**Cellobiose**

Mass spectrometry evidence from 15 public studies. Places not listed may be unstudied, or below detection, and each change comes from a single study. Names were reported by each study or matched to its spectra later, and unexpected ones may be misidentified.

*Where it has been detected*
  rumen fluid (Bos taurus)	2 studies
  feces (Mus musculus)	2 studies
  cultured cells (Bacillus siamensis)	1 study
  saliva (Homo sapiens)	1 study
  cecal content (Mus musculus)	1 study
  colon contents (Mus musculus)	1 study
  leaf (Nicotiana tabacum)	1 study
  rumen contents (Ovis aries)	1 study
  agricultural soil (microbial community)	1 study
  soil (microbial community)	1 study
  soil (microbial community with Glycine max)	1 study

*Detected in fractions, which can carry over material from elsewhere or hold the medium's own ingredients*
  root, root exudate (Gardenia jasminoides)	1 study

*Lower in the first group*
  Paris polyphylla var. chinensis vs var. yunnanensis — rhizomes of 4-year-old field-grown Paris polyphylla var. chinensis plants vs rhizomes of 4-year-old field-grown Paris polyphylla var. yunnanensis plants — 3× (n=10)